PC 18:2_18:3

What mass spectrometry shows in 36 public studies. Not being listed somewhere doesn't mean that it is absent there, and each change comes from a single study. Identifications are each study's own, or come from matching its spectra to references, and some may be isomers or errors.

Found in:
- blood plasma (Homo sapiens) — 5 studies
- root (Arabidopsis thaliana) — 2 studies
- cultured cells (Candida albicans) — 2 studies
- blood serum (Mus musculus) — 2 studies
- liver (Mus musculus) — 2 studies
- whole organism (Aphis gossypii) — 1 study
- seed (Arabidopsis thaliana) — 1 study
- shoot (Arabidopsis thaliana) — 1 study
- mycelium (Aspergillus fumigatus) — 1 study
- seed (Camellia weiningensis) — 1 study
- mycelium (Cytospora chrysosperma) — 1 study
- whole adult (Drosophila melanogaster) — 1 study
- head (Drosophila melanogaster) — 1 study
- whole body (Drosophila melanogaster) — 1 study
- cultured cells (Emiliania huxleyi) — 1 study
- cultured cells (Emiliania huxleyi with Emiliania huxleyi virus) — 1 study
- blood (Homo sapiens) — 1 study
- Ramos cells (Homo sapiens) — 1 study
- gingiva (Homo sapiens) — 1 study
- seed (Medicago truncatula) — 1 study
- skin wound (Mus musculus) — 1 study
- milk (Mus musculus) — 1 study
- blood plasma (Mus musculus) — 1 study
- epididymal white adipose tissue (Mus musculus) — 1 study
- skeletal muscle (Mus musculus) — 1 study
- visceral white adipose tissue (Mus musculus) — 1 study
- leaf (Nicotiana tabacum with Bacillus velezensis) — 1 study
- leaf (Piper sarmentosum) — 1 study
- flower (Piper sarmentosum) — 1 study
- fruit (Piper sarmentosum) — 1 study
- root (Piper sarmentosum) — 1 study
- stem (Piper sarmentosum) — 1 study
- cecal content (Rattus norvegicus) — 1 study
- blood serum (Rattus norvegicus) — 1 study
- backfat (Sus scrofa) — 1 study
- heart (Sus scrofa) — 1 study
- larva (Tenebrio molitor) — 1 study
- berry (Vitis vinifera) — 1 study
- leaf (Zea mays) — 1 study
- fermented mung bean sour liquid (microbial community with Vigna radiata) — 1 study

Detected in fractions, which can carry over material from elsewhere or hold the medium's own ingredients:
- flight muscle, mitochondria (Drosophila melanogaster) — 1 study

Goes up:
- mitochondria isolated from flight muscle of adult Drosophila melanogaster (5 days post-eclosion) | muscle PSS overexpression vs driver control | 2x (n=3)
- biofilm-infected diabetic skin wound tissue of C57BL/6J mice | Rhein hydrogel vs vehicle | 1.7x (n=3)

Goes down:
- EDTA blood plasma of adults | acute GvHD onset vs no GvHD, both after allogeneic stem cell transplant | 1.8x (n=12)
- EDTA blood plasma of adults | transplant recipients at acute GvHD onset vs healthy sibling donors | 1.9x (n=12)
- human EDTA blood plasma from adults in HLA-identical sibling stem cell transplant pairs | transplant recipients at acute GVHD onset vs healthy sibling donors | 1.8x (n=26)
- blood serum of adult male C57BL/6J mice | high-fat diet vs standard diet, NQO1 transgenic | 1.7x (n=5)
- epididymal white adipose tissue of adult male C57BL/6J mice | high-fat diet vs standard diet, wild type | 2.4x (n=5)
- liver of adult male C57BL/6J mice | high-fat diet vs standard diet, wild type | 6.5x (n=5)
- liver of adult male C57BL/6J mice | high-fat diet vs standard diet, NQO1 transgenic | 2.2x (n=5)
- skeletal muscle of adult male C57BL/6J mice | high-fat diet vs standard diet, wild type | quantified only in WT standard diet (n=5)
- skeletal muscle of adult male C57BL/6J mice | high-fat diet vs standard diet, NQO1 transgenic | quantified only in NQO1-Tg standard diet (n=5)
- visceral white adipose tissue of adult male C57BL/6J mice | high-fat diet vs standard diet, wild type | 2.6x (n=5)
- visceral white adipose tissue of adult male C57BL/6J mice | high-fat diet vs standard diet, NQO1 transgenic | 3.2x (n=5)